Title: Cer 18:1;O3/24:1;O

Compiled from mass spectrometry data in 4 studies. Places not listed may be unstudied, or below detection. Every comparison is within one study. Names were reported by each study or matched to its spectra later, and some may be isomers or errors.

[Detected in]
root (Arabidopsis thaliana): 2 studies
shoot (Arabidopsis thaliana): 2 studies
seed (Arabidopsis thaliana): 1 study
seed (Chenopodium quinoa): 1 study